Polar metabolites identified in cultured Trypanosoma cruzi epimastigotes (Silvio X10/7A) by HILIC LC-MS

Epimastigotes, the insect-stage form of the Chagas' disease parasite Trypanosoma cruzi that grows freely in culture, were grown in serum-containing medium. Some cultures were left untreated and others were exposed for minutes to hours to compounds that block cytochrome b of the mitochondrial respiratory chain or that act on other targets. Cells were quenched by rapid cooling, washed and extracted in chloroform, methanol and water. Polar metabolites were then profiled by hydrophilic-interaction chromatography and positive-mode mass spectrometry. This page lists the compounds named across all of these samples together.

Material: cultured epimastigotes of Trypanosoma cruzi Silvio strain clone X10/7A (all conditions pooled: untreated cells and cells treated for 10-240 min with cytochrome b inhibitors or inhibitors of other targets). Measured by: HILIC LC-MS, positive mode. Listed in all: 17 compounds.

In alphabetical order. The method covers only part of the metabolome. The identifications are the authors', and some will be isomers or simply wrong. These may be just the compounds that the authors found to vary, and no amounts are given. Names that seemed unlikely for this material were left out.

* ADP
* Alanine
* AMP
* Asparagine
* Aspartic acid
* CDP-choline
* Hypoxanthine
* IMP
* Isoleucine
* Leucine
* Methionine
* Phenylalanine
* Phosphoarginine
* Serine
* Tryptophan
* Tyrosine
* UDP-N-acetylglucosamine

The identified compounds are mostly amino acids and purine nucleotides, together with the nucleotide-activated precursors CDP-choline and UDP-N-acetylglucosamine, used in phospholipid and glycan synthesis. Phosphoarginine is the energy-buffering phosphagen of trypanosomatids, made by arginine kinase, which serves the role that phosphocreatine plays in vertebrate muscle. Because treated and untreated samples were pooled, the list shows which compounds were detected, not their levels in resting parasites.